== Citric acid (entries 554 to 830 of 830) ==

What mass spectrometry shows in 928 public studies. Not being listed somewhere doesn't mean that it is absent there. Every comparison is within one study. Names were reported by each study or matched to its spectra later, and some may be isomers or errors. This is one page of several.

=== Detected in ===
- feces (Taeniopygia guttata)  1 study
- pupa (Telenomus remus)  1 study
- cultured cells (Thalassiosira pseudonana)  1 study
- cultured cells (Thalassiosira sp.)  1 study
- larva (Thitarodes xiaojinensis with Ophiocordyceps sinensis)  1 study
- fruiting body (Tremella fuciformis)  1 study
- cultured cells (Trichosporon asahii)  1 study
- spike (Triticum aestivum)  1 study
- grain flour (Triticum aestivum)  1 study
- bloodstream form (Trypanosoma brucei)  1 study
- leaf (Undaria pinnatifida)  1 study
- mycelium (Verticillium dahliae)  1 study
- cultured cells (Vibrio harveyi)  1 study
- cultured cells (Vibrio parahaemolyticus)  1 study
- seed (Vicia faba)  1 study
- wine (Vitis vinifera)  1 study
- cane (Vitis vinifera)  1 study
- leaf (Withania somnifera)  1 study
- leaf (Zea mays)  1 study
- grassland soil (microbial community)  1 study
- rhizosphere soil (microbial community with Nicotiana tabacum with Glycine max)  1 study
- compost (microbial community)  1 study
- forest soil (microbial community)  1 study
- cultured cells (microbial community)  1 study
- hindgut (microbial community with Apis mellifera)  1 study
- rhizosphere (microbial community)  1 study
- rhizosphere soil (microbial community)  1 study
- rhizosphere soil (microbial community with Zea mays)  1 study
- rhizosphere soil (microbial community with Carthamus tinctorius)  1 study
- agricultural soil (microbial community)  1 study
- compost (microbial community with Agaricus bisporus)  1 study
- rhizosphere (microbial community with Nicotiana tabacum)  1 study
- fermented vegetable (microbial community with Brassica napus with Allium chrysanthum)  1 study
- hot spring microbial mat (microbial community)  1 study
- supragingival dental plaque (microbial community with Homo sapiens)  1 study
- stinky tofu brine (microbial community with Glycine max)  1 study
- lake water (microbial community)  1 study
- hindgut (microbial community with Bombus terrestris)  1 study
- seawater (microbial community)  1 study

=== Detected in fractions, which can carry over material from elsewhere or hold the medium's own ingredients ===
- cultured cells, culture medium (Saccharomyces cerevisiae)  3 studies
- cultured cells, culture medium (Akkermansia muciniphila)  1 study
- cultured cells, extracellular vesicles (Alicyclobacillus acidoterrestris)  1 study
- seedling, exudate (Arabidopsis thaliana)  1 study
- leaf surface, surface wash (Arabidopsis thaliana)  1 study
- cultured cells, culture medium (Aspergillus fumigatus)  1 study
- cultured cells, culture medium (Bacillus sp. HC-1)  1 study
- cultured cells, extracellular vesicles (Bacillus subtilis)  1 study
- root apoplastic fluid, culture medium (Brassica rapa with Pseudomonas sp.)  1 study
- duodenum, mucus (Camelus bactrianus)  1 study
- jejunum, mucus (Camelus bactrianus)  1 study
- ileum, mucus (Camelus bactrianus)  1 study
- culture medium (Enterobacter ludwigii)  1 study
- cultured cells, culture medium (Enterococcus faecalis)  1 study
- cultured cells, culture medium (Enterococcus faecium)  1 study
- leaf, nanovesicles (Eruca vesicaria subsp. sativa)  1 study
- culture medium (Escherichia coli)  1 study
- seawater, dissolved metabolites (Gorgonia ventalina)  1 study
- root exudate (Haloxylon ammodendron)  1 study
- fruit, extracellular vesicles (Hippophae rhamnoides)  1 study
- blood plasma, extracellular vesicles (Homo sapiens)  1 study
- PANC-1 cells, culture medium (Homo sapiens)  1 study
- Ect1/E6E7 cells, culture medium (Homo sapiens)  1 study
- Ect1/E6E7 cells, culture medium (Homo sapiens with Gardnerella vaginalis)  1 study
- End1/E6E7 cells, culture medium (Homo sapiens with Gardnerella vaginalis)  1 study
- VK2/E6E7 cells, culture medium (Homo sapiens)  1 study
- VK2/E6E7 cells, culture medium (Homo sapiens with Gardnerella vaginalis)  1 study
- glioblastoma stem cells, culture medium (Homo sapiens)  1 study
- glioblastoma stem cells, culture medium (Homo sapiens with Rattus norvegicus)  1 study
- adipocytes, culture medium (Homo sapiens)  1 study
- gastric cancer organoids, culture medium (Homo sapiens)  1 study
- red blood cells, erythrocytes (Homo sapiens)  1 study
- HepaRG cells, culture medium (Homo sapiens)  1 study
- hepatocytes, culture medium (Homo sapiens)  1 study
- SNU-368 cells, cytosol (Homo sapiens)  1 study
- fecal microbiota, extracellular vesicles (Homo sapiens)  1 study
- leaf, apoplast (Hordeum vulgare)  1 study
- leaf, apoplast (Hordeum vulgare with Xanthomonas translucens)  1 study
- leaf, aqueous extract (Ilex paraguariensis)  1 study
- cultured cells, culture medium (Klebsiella aerogenes)  1 study
- cultured cells, culture medium (Lacticaseibacillus rhamnosus)  1 study
- cultured cells, culture medium (Lactiplantibacillus plantarum)  1 study
- cultured cells, culture medium (Lactobacillus fermentum)  1 study
- cultured cells, culture medium (Lactobacillus plantarum)  1 study
- cultured cells, culture medium (Lactobacillus rhamnosus)  1 study
- cultured cells, culture medium (Leucobacter sp. HA-1 with Bacillus sp. HC-1)  1 study
- cultured cells, culture medium (Leucobacter sp. HA-1 with Gordonia sp. HAEJ-1)  1 study
- cultured cells, culture medium (Limosilactobacillus fermentum)  1 study
- cultured cells, culture medium (Microcystis aeruginosa)  1 study
- cultured cells, culture medium (Morganella morganii)  1 study
- MSIE cells, culture medium (Mus musculus)  1 study
- mammary epithelial organoids, culture medium (Mus musculus)  1 study
- mammary gland, culture medium (Mus musculus)  1 study
- adipocytes differentiated from stromal vascular cells, culture medium (Mus musculus)  1 study
- root, root exudates (Musa acuminata)  1 study
- cultured cells, culture medium (Myxococcus xanthus)  1 study
- root exudate (Oryza sativa)  1 study
- seawater, dissolved metabolites (Plexaura homomalla)  1 study
- seawater, dissolved metabolites (Porites astreoides)  1 study
- cultured cells, culture medium (Proteus mirabilis)  1 study
- cultured cells, culture medium (Providencia stuartii)  1 study
- root, root exudate (Prunus persica)  1 study
- cultured cells, culture medium (Pseudarthrobacter oxydans)  1 study
- seawater, dissolved metabolites (Pseudodiploria strigosa)  1 study
- seawater, dissolved metabolites (Ramicrusta textilis)  1 study
- brain organoids, culture medium (Rattus norvegicus)  1 study
- cultured cells, culture medium (Rhizopus microsporus)  1 study
- cultured cells, culture medium (Ruegeria pomeroyi)  1 study
- cultured cells, culture medium (Saccharomyces cerevisiae with Weissella confusa)  1 study
- cultured cells, extracellular vesicles (Shewanella oneidensis)  1 study
- seawater, dissolved metabolites (Siderastrea siderea)  1 study
- cultured cells, culture medium (Staphylococcus aureus)  1 study
- cultured cells, culture medium (Staphylococcus epidermidis)  1 study
- cultured cells, culture medium (Trypanosoma congolense)  1 study
- culture medium (Trypanosoma congolense)  1 study
- cultured cells, culture medium (Weissella confusa)  1 study
- coral reef seawater, dissolved fraction (microbial community)  1 study
- seawater, dissolved metabolites (microbial community)  1 study

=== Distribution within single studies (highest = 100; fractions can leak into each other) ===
- Homo sapiens: blood plasma 100, blood 25, red blood cells 15
- Homo sapiens: blood plasma 100, blood 48, red blood cells 25

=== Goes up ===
- blood plasma of patients with non-severe COVID-19; 30 days after discharge vs acute COVID-19: 1.7× (n=40)
- blood serum of male mice on a 60% high-fat diet; ApcMin/+ vs wild type, both on a high-fat diet: 1.9× (n=6)
- blood serum of adult male C57BL/6J mice; high-fat diet vs standard diet, wild type: 1.8× (n=4)
- blood serum of adult male C57BL/6J mice; high-fat diet vs standard diet, NQO1 transgenic: 1.7× (n=5)
- serum of male Sprague-Dawley rats; high humidity (14 days) vs standard humidity: 1.5× (n=6)
- bulbils of field-grown Tiegun yam (Dioscorea polystachya); expansion stage (115 days) vs initiation stage (70 days): 2.5× (n=6)
- human corneal epithelial cells; blue-light exposure vs control: 2.3× (n=6)
- cells of the diatom Skeletonema costatum RCC75 from batch cultures; salinity 60 PSU vs 35 PSU (27 h osmotic stress vs control): 8.5× (n=4)
- culture supernatant of 1/10 LB medium supplemented with Bacillus sp. HC-1 cell-lysate supernatant; Leucobacter sp. HA-1 grown vs uninoculated, in medium with Bacillus sp. HC-1 lysate: 3.2× (n=3)
- culture supernatant of 1/10 LB medium supplemented with Gordonia sp. HAEJ-1 cell-lysate supernatant; Leucobacter sp. HA-1 grown vs uninoculated, in medium with Gordonia sp. HAEJ-1 lysate: 3.4× (n=3)
- cells of the marine bacterium Roseovarius nubinhibens ISM grown in marine basal medium; 4-hydroxybenzoate vs pyruvate as sole carbon source: 2× (n=6)
- Candida glabrata cells incubated in DMEM; ASN2 deletion vs wild type, both 3 h in DMEM: 2.2× (n=6)
- Chlamydomonas reinhardtii cells; high light vs normal light, vip1-1 mutant: 1.5× (n=4)
- Candida glabrata cells cultured in DMEM for 3 h; ASN2 deletion vs wild type: 2.2× (n=6)
- mycelium of Streptomyces strain KH13 (Streptomyces virginiae) scraped from CPDA plates; confrontation culture with fungal pathogen vs KH13 grown alone: 1.7× (n=3)
- cultured cells of the coccolithophore Gephyrocapsa oceanica RCC1303; phosphorus stress vs nutrient replete: 7.4× (n=3)
- cultured cells of the raphidophyte Heterosigma akashiwo CCMP2393; nitrogen stress vs nutrient replete: 2.6× (n=3)
- cultured cells of the haptophyte Prymnesium (Chrysochromulina) polylepis CCMP1757; phosphorus stress vs nutrient replete: 11× (n=3)
- cells of Streptococcus pyogenes strain PS006 (M28); pooled human serum vs RPMI 1640 medium: 1.7× (n=6)
- Escherichia coli K-12 cells grown in shake flasks; stationary phase (1 d) vs exponential phase, on glucose: 3.2× (n=3)
- Escherichia coli K-12 cells grown in shake flasks; stationary phase (3 d) vs exponential phase, on glucose: 4.7× (n=3)
- Staphylococcus aureus RN4220 cells grown 5 h in basic medium; adapted citZ mutant vs initial transformant, both carrying pD4-19: 2.5× (n=3)
- Trichosporon asahii yeast cells cultured in YPD medium; fluconazole-resistant vs fluconazole-sensitive strain, both untreated: 1.7× (n=6)
- Mesotaenium endlicherianum SAG 12.97 cells grown on solid medium; UV-B for 1 h vs control light at 1 h: 2.3× (n=3)
- embryos of developing Juglans mandshurica fruit; 50 vs 30 days after pollination: 2.6× (n=3)
- lower esophagus of male Wistar rats; quercetin (100 mg/kg, 14 days) vs saline, both with reflux esophagitis: 2× (n=6)
- stool of human infants vs stool of postpartum mothers; infants vs their mothers, 3 months postpartum: 4.3× (n=41)
- feces of mice; non-absorbable antibiotics vs saline, both after total lung irradiation: 3.8× (n=6)
- human feces; infants vs their mothers: 5.5× (n=65)
- human feces; inflammatory bowel disease vs healthy controls: 6.5× (n=43)
- feces of female C57BL/6J mice; antibiotic treatment vs untreated: 2.7× (n=8)
- hindguts of gnotobiotic Apis mellifera carnica worker bees; BeeCom lacking Lactobacillus vs full BeeCom: 7.5× (n=8)
- top 5 mm of a hot spring chlorophototrophic microbial mat (Mushroom Spring, Yellowstone); mid-day (13:30 h) vs night (01:00 h): 4× (n=3)
- human HSC-3 oral squamous cell carcinoma cells; glucose deprivation (14 h) vs high glucose: 1.8× (n=5)
- kidney of adult male C57BL/6 mice; unilateral ischemia-reperfusion vs sham surgery (day 10): 3.4× (n=4)
- planktonic microbiome from Lake Taihu surface water collected on 0.7 µm glass-fibre filters; noon (12:00) vs night (2:00) sampling: 4.7× (n=4)
- phytoplankton from Lake Taihu surface water collected with a 20 µm net; noon (12:00) vs night (2:00) sampling: 2.4× (n=4)
- leaves of wild soybean (Glycine soja) seedlings; low potassium (2 weeks) vs normal potassium, barren-tolerant ecotype GS2: 1.7× (n=4)
- leaves of wild soybean (Glycine soja) seedlings; ecotype GS2 vs ecotype GS1, both under low potassium stress: 1.8× (n=4)
- infiltrated local rosette leaves of 4-5-week-old Arabidopsis thaliana Col-0 plants; avirulent Psm avrRpm1 vs mock infiltration (48 h), local leaves: 15× (n=6)
- infiltrated local rosette leaves of 4-5-week-old Arabidopsis thaliana Col-0 plants; virulent Psm ES4326 vs mock infiltration (48 h), local leaves: 3× (n=6)
- mesophyll apoplastic fluid from leaves of barley (Hordeum vulgare cv. Morex); X. translucens pv. undulosa vs water infiltration, 12 h: 2.7× (n=4)
- mesophyll apoplastic fluid from leaves of barley (Hordeum vulgare cv. Morex); X. translucens pv. undulosa vs water infiltration, 24 h: 8.1× (n=4)
- mesophyll apoplastic fluid from leaves of barley (Hordeum vulgare cv. Morex); X. translucens pv. translucens vs water infiltration, 24 h: 7.1× (n=4)
- subcutaneous xenograft tumors of human Lu-139 small cell lung cancer cells in NOG mice; GNE-617 vs untreated, both on niacin-free diet: 3.4× (n=4)
- needles of mature Cryptomeria fortunei trees; winter vs summer: 19× (n=3)
- ovaries of Solanum lycopersicum cv. Micro-Tom plants; pollinated vs unpollinated, 4 days after anthesis, wild type: 1.7× (n=6)
- ovaries of Solanum lycopersicum cv. Micro-Tom plants; procera mutant vs wild type, unpollinated, 2 days after anthesis: 1.8× (n=6)
- procyclic-form Trypanosoma brucei 29.13 cells carrying tetracycline-inducible RBP6 overexpression, grown in glucose-free SDM-80; RBP6 induction (day 6) vs uninduced: 12× (n=4)
- procyclic-form Trypanosoma brucei 29.13 cells carrying tetracycline-inducible RBP6 overexpression, grown in glucose-free SDM-80; RBP6 induction (day 8) vs uninduced: 15× (n=3)
- roots of Nicotiana tabacum plants grown in rhizoboxes; chemical plus bio-organic fertilizer vs chemical fertilizer alone: 5.3× (n=3)
- roots of Nicotiana tabacum plants grown in rhizoboxes; chemical plus organic fertilizer vs chemical fertilizer alone: 4.6× (n=3)
- roots of hydroponically grown peanut (Arachis hypogaea cv. Luhua 14) seedlings; NaCl stress (4 days) vs no salt: 1.9× (n=6)
- whole 11-day-old Arabidopsis thaliana Col-0 seedlings grown on agar plates; water deficit (2 h air desiccation) vs unstressed control: 2.2× (n=3)
- shoots of hydroponically grown peanut (Arachis hypogaea cv. Luhua 14) seedlings; salt stress then 3-day recovery vs no salt: 2.4× (n=6)
- skeletal muscle of adult male C57BL/6J mice; high-fat diet vs standard diet, wild type: 1.7× (n=5)
- skin of female Yulin black duck embryos; embryonic day 21 vs embryonic day 15: 2.1× (n=6)
- cytosolic fraction of human SNU-368 hepatocellular carcinoma cells; TFAM knockdown vs control: 1.8× (n=6)
- mitochondria isolated from human SNU-368 hepatocellular carcinoma cells; TFAM knockdown vs control: 1.7× (n=6)
- Lu-139 small cell lung carcinoma xenograft tumours grown subcutaneously in NOG mice; GNE-617 (collected day 5) vs no inhibitor, both on niacin-free diet: 14× (n=5)
- Lu-139 small cell lung carcinoma xenograft tumours grown subcutaneously in NOG mice; GNE-617 (collected day 7) vs no inhibitor, both on niacin-free diet: 6.3× (n=5)

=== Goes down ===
- human T cells expanded in culture from peripheral blood mononuclear cells after anti-CD3/CD28 activation; 10 mM lactic acid vs control medium (12 days): 1.9× (n=4)
- EDTA blood plasma of adults; acute GvHD onset vs no GvHD, both after allogeneic stem cell transplant: 2.1× (n=12)
- EDTA blood plasma of adults; transplant recipients at acute GvHD onset vs healthy sibling donors: 2.7× (n=12)
- blood serum of dairy goats; heat stress vs normal control: 5.4× (n=6)
- bone marrow-derived dendritic cells differentiated with GM-CSF from C57BL/6 mice; nano-granulated zoledronate (24 h) vs PBS: 1.6× (n=5)
- seedling-derived callus of Rhododendron bailiense; light (14 h light/10 h dark, 40 days) vs continuous darkness: 3.5× (n=6)
- Euglena gracilis cultured cells; 80 µmol/L gadolinium (8 days) vs normal medium: 1.9× (n=3)
- enterotoxigenic Escherichia coli (ETEC) cells grown 18 h in LB medium; phage-resistant mutant WRP vs wild type: 2.6× (n=6)
- Candida glabrata cells cultured in DMEM for 3 h; 1 mM L-asparagine vs unsupplemented, both ASN2 deletion: 2.1× (n=6)
- cells of Klebsiella pneumoniae clinical isolate AJ218; pooled human serum (2 h) vs RPMI 1640 medium, strain AJ218: 1.9× (n=6)
- cells of Klebsiella pneumoniae clinical isolate KPC2; pooled human serum (2 h) vs RPMI 1640 medium, strain KPC2: 2.3× (n=6)
- cells of Phaeodactylum tricornutum CCMP 2561 cultures; 60 PSU vs 35 PSU salinity (24 h): 1.6× (n=5)
- Staphylococcus aureus Newman cells grown 12 h in TSB; citZ deletion vs none, both in citB transposon mutant: 16× (n=6)
- cells of clinical Acinetobacter baumannii isolates grown in LB medium to OD600 1.0; low-virulent vs high-virulent clinical strains: 1.7× (n=10)
- embryos of developing Juglans mandshurica fruit; 70 vs 30 days after pollination: 6.7× (n=3)
- embryos of developing Juglans mandshurica fruit; 90 vs 30 days after pollination: 72× (n=3)
- embryos laid by blood-fed Anopheles gambiae females; maternal AgTL2 knockdown vs dsGFP control, embryos at 36-38 h after laying: 4× (n=3)
- human erythroblasts differentiated in culture from cord blood CD34+ cells; 0.2 µM DZNep (4 days) vs DMSO: 2.4× (n=3)
- feces of human infants at risk of allergy; 12 months vs 6 months, vaginally delivered non-allergic infants: 3× (n=39)
- colonic and rectal feces of neonatal Wistar rats; sodium butyrate vs saline for 2 weeks, both after hypoxic-ischemic brain damage: 1.8× (n=6)
- feces of Gansu red deer (Cervus elaphus kansuensis); wild vs captive red deer: 2.8× (n=6)
- feces of adults; anemia of chronic renal failure vs healthy controls: 3.9× (n=20)
- Huang Suan fermented vegetable made from young rapeseed pods and Allium chrysanthum; fermentation day 5 vs day 0: 6.7× (n=3)
- Huang Suan fermented vegetable made from young rapeseed pods and Allium chrysanthum; fermentation day 10 vs day 0: 56× (n=3)
- Huang Suan fermented vegetable made from young rapeseed pods and Allium chrysanthum; fermentation day 15 vs day 0: 41× (n=3)
- Huang Suan fermented vegetable made from young rapeseed pods and Allium chrysanthum; fermentation day 20 vs day 0: 65× (n=3)
- dehusked grain of Hassawi red rice (Oryza sativa); multiplex Hd2/Hd4/Hd5/GS3/GN1a/Sd1 mutant vs wild type: 2.2× (n=3)
- human HepG2 hepatocellular carcinoma cells; 2.5 mM metformin vs untreated (3 h), both in 5 mM glucose: 4.1× (n=6)
- human HepG2 hepatocellular carcinoma cells; 2.5 mM metformin vs untreated (6 h), both in 5 mM glucose: 9.3× (n=6)
- human HepG2 hepatocellular carcinoma cells; 2.5 mM metformin vs untreated (12 h), both in 5 mM glucose: 13× (n=6)
- human HepG2 hepatocellular carcinoma cells; 2.5 mM metformin vs untreated (24 h), both in 5 mM glucose: 7.4× (n=6); this study has 4 more such comparisons
- hindguts of gnotobiotic Apis mellifera carnica worker bees; colonized with full BeeCom vs microbiota-deprived: 15× (n=10)
- mature loquat (Eriobotrya japonica) honey made by honey bees vs floral nectar of loquat (Eriobotrya japonica); loquat honey vs loquat nectar: 8.4× (n=3)
- rosette leaves of four-week-old Arabidopsis thaliana plants; P. syringae infection 12 h vs 0 h, Col-0: 2.8× (n=6)
- rosette leaves of soil-grown Arabidopsis thaliana Col-0 plants; stepwise salt acclimation to 75 mM NaCl vs no salt: 2.6× (n=6)
- fully expanded leaves of 2-year-old Agave americana var. marginata plants; night (3 am) vs day (3 pm) harvest: 2× (n=3)
- rosette leaves of soil-grown Arabidopsis thaliana Col-0 plants; stepwise NaCl to 25 mM vs no added salt: 1.6× (n=5)
- rosette leaves of soil-grown Arabidopsis thaliana Col-0 plants; stepwise NaCl to 50 mM vs no added salt: 2.6× (n=5)
- rosette leaves of soil-grown Arabidopsis thaliana Col-0 plants; stepwise NaCl to 75 mM vs no added salt: 3.9× (n=5)
- rosette leaves of soil-grown Arabidopsis thaliana Col-0 plants; stepwise acclimation to 50 mM NaCl vs no added salt: 2× (n=6)
- rosette leaves of soil-grown Arabidopsis thaliana Col-0 plants; stepwise acclimation to 75 mM NaCl vs no added salt: 4.4× (n=6)
- leaves of 5-week-old Arabidopsis thaliana plants (Col-0 background); P. syringae DC3000 vs mock (72 h), med16 mutant: 1.5× (n=4)
- leaves of 5-week-old Arabidopsis thaliana plants (Col-0 background); med16 mutant vs wild type, both 72 h after P. syringae infection: 2.1× (n=4)
- liver of mouse embryos in late gestation; embryonic day 19.5 vs 15.5: 2.2× (n=6)
- liver of male C57BL/6J mice; Malus hupehensis leaf extract (1.68 g/kg, 10 days) vs saline, both with carbon tetrachloride-induced liver injury: 2.6× (n=7)
- liver of adult male C57BL/6J mice; high-fat diet vs standard diet, wild type: 3× (n=5)
- lyophilized dairy products made from cow's milk; yogurt (fermented) vs non-fermented milk: 2.7× (n=5)
- thioglycollate-elicited peritoneal macrophages from C57BL/6 mice; antibody staining plus FACS sorting vs direct pelleting: 2.6× (n=5)
- dorsolateral prostate lobes of 24-week-old FVB mice; Hi-MYC vs wild type, both on control diet: 1.8× (n=6)
- human Ramos Burkitt lymphoma cells; oligomycin (1 µM overnight) vs untreated, BCR knockout: 2× (n=4)
- polar metabolite extracts of mouse RAW 264.7 macrophage cells; LPS (100 ng/ml, 24 h) vs untreated: 1.8× (n=3)
- roots of Paeonia lactiflora (white peony) plants; tea intercropping vs monocropping, fourth sampling: 1.9× (n=3)
- preservative-free low-temperature pork sausage in natural porcine casing; storage at 20 °C for 8 days vs day 0: 3.2× (n=6)
- preservative-free low-temperature pork sausage in natural porcine casing; storage at 20 °C for 10 days vs day 0: 4.4× (n=6)
- preservative-free low-temperature pork sausage in natural porcine casing; storage at 20 °C for 12 days vs day 0: 6.8× (n=6)
- developing seeds of Vicia faba; 45 vs 30 days after anthesis, vegetable cultivar TongCanXian No.7: 1.8× (n=6)
- developing seeds of Vicia faba; vegetable cultivar TongCanXian No.7 vs grain cultivar QiDou No.2, both at 45 days after anthesis: 2.9× (n=6)
- developing grains of Oryza sativa japonica cv. Nipponbare; 14 vs 7 days after flowering, cv. Nipponbare: 2.3× (n=3)
- whole 11-day-old Arabidopsis thaliana seedlings grown on agar plates; arr1,10,12 triple mutant vs wild type, without NaCl: 1.8× (n=3)
- whole 11-day-old Arabidopsis thaliana seedlings grown on agar plates; ahp2,3,5 triple mutant vs wild type, both 200 mM NaCl for 24 h: 1.6× (n=3)
- whole 11-day-old Arabidopsis thaliana seedlings grown on agar plates; arr1,10,12 triple mutant vs wild type, both 200 mM NaCl for 24 h: 2.2× (n=3)
- whole 11-day-old Arabidopsis thaliana Col-0 seedlings grown on agar plates; 2-day recovery after heat vs unstressed control: 2× (n=3)
- shoots of Lotus burttii B303 plants; gradual NaCl stress up to 150 mM vs control: 2.1× (n=6)
- shoots of Lotus corniculatus var. San Gabriel plants; gradual NaCl stress up to 150 mM vs control: 3.2× (n=6)
- shoots of Lotus filicaulis plants; gradual NaCl stress up to 150 mM vs control: 6.4× (n=6)
- shoots of Lotus japonicus Gifu B-129 plants; gradual NaCl stress up to 150 mM vs control: 1.7× (n=6); this study has 3 more such comparisons
- shoots of 28-day-old soil-grown Lotus japonicus Gifu plants; stepwise NaCl to 50 mM vs no salt: 1.6× (n=7)
- shoots of 28-day-old soil-grown Lotus japonicus Gifu plants; stepwise NaCl to 100 mM vs no salt: 2.3× (n=7)
- shoots of 28-day-old soil-grown Lotus japonicus Gifu plants; stepwise NaCl to 150 mM vs no salt: 2.1× (n=7)
- shoots of 28-day-old soil-grown Lotus japonicus Gifu plants; 50 mM NaCl from germination vs no salt: 1.7× (n=7)
- shoots of 28-day-old soil-grown Lotus japonicus Gifu plants; 75 mM NaCl from germination vs no salt: 1.8× (n=6)
- shoots of 28-day-old soil-grown Lotus japonicus Gifu plants; gradual acclimation to 50 mM NaCl vs no salt: 3.1× (n=7)
- shoots of 28-day-old soil-grown Lotus japonicus Gifu plants; gradual acclimation to 100 mM NaCl vs no salt: 1.9× (n=7)
- shoots of 28-day-old soil-grown Lotus japonicus Gifu plants; gradual acclimation to 150 mM NaCl vs no salt: 1.8× (n=7)
- shoots of 28-day-old soil-grown Lotus japonicus Gifu plants; 50 mM NaCl from germination vs no salt: 9.4× (n=7)
- shoots of 28-day-old soil-grown Lotus japonicus Gifu plants; 75 mM NaCl from germination vs no salt: 7.1× (n=5)
- shoots of soil-grown Lotus japonicus Gifu plants at 28 days; 50 mM NaCl from day 8 vs no salt: 1.8× (n=6)
- shoots of soil-grown Lotus japonicus Gifu plants at 28 days; NaCl stepwise to 100 mM vs no salt: 2.6× (n=6)
- shoots of soil-grown Lotus japonicus Gifu plants at 28 days; NaCl stepwise to 150 mM vs no salt: 1.6× (n=6)
- shoots of soil-grown Lotus japonicus Gifu plants at 28 days; 50 mM NaCl from germination vs no salt: 3× (n=6)
- shoots of soil-grown Lotus japonicus Gifu plants at 28 days; 75 mM NaCl from germination vs no salt: 3.7× (n=4)
- Changsha stinky tofu fermentation brine; 15 days vs 0 days of fermentation: 92× (n=6)
- Changsha stinky tofu fermentation brine; 30 days vs 0 days of fermentation: 190× (n=6)
- Changsha stinky tofu fermentation brine; 45 days vs 0 days of fermentation: 430× (n=6)
- Changsha stinky tofu fermentation brine; 60 days vs 0 days of fermentation: 180× (n=6)
- magnet-purified trophozoite-stage Plasmodium falciparum 3D7-infected human red blood cells; atovaquone (2.5 h) vs DMSO: 2.9× (n=11)
- human glioblastoma UVW cells expressing the noradrenaline transporter; 2-deoxyglucose (24 h) vs untreated: 1.8× (n=4)
- human glioblastoma UVW cells expressing the noradrenaline transporter; metformin (24 h) vs untreated: 2.1× (n=4)
- human glioblastoma UVW cells expressing the noradrenaline transporter; 2-deoxyglucose plus metformin (24 h) vs untreated: 9.4× (n=4)
- human glioblastoma UVW cells expressing the noradrenaline transporter; 2-deoxyglucose plus metformin vs 2-deoxyglucose alone: 5.3× (n=4)

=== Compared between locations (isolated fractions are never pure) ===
- Homo sapiens; plasma vs whole blood: 1.8× higher (n=4)
- Mus musculus; liver vs dorsal skin, both after ethanol alone: 2.4× lower (n=3)
- Homo sapiens; red blood cells vs plasma, after 10 h fasting: 2.5× lower (n=4)
- Homo sapiens; red blood cells vs plasma: 6.8× lower (n=3)
- Homo sapiens; red blood cell fraction vs plasma: 3.7× lower (n=4)
- Kalanchoe fedtschenkoi; root tip vs mature leaf: 3.1× lower (n=3)
- Kalanchoe fedtschenkoi; stem vs mature leaf: 13× lower (n=3)